Title: Metabolite changes in rat lower esophagus with surgically induced reflux esophagitis (negative mode)

Reflux esophagitis was induced in male Wistar rats by partially incising the cardia muscle and partially ligating the pylorus, which drives gastric and duodenal contents back into the esophagus. Controls had only a laparotomy and suture. Both groups received saline by gavage twice daily for 14 days before lower esophageal tissue was profiled by untargeted LC-MS in negative mode.

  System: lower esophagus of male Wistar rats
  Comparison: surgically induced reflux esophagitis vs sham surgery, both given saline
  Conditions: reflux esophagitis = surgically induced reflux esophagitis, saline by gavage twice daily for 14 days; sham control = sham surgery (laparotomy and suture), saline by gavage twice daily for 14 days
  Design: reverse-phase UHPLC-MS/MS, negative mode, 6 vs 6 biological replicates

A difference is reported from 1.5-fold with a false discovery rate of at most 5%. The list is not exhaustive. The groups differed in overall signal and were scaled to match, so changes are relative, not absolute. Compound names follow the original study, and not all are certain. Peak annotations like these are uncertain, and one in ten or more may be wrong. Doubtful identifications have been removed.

Of 75 compounds compared, 4 were higher and 2 lower in “reflux esophagitis” than in “sham control”.

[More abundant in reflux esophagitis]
Metabolite	Fold	Same direction in
Tauro-beta-muricholic acid	5.3-fold	6/6
Taurodeoxycholic acid	4.4-fold	5/6
IMP	2.6-fold	6/6
Glycerol 3-phosphate	1.7-fold	6/6

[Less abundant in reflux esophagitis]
Metabolite	Fold	Same direction in
Xanthosine	2.7-fold	6/6
LPE 22:4	1.6-fold	6/6

The two largest rises are taurine-conjugated bile acids, tauro-beta-muricholic acid and taurodeoxycholic acid. This fits duodenal bile refluxing onto the esophageal mucosa. IMP and glycerol 3-phosphate are also higher in the reflux group, while xanthosine is lower.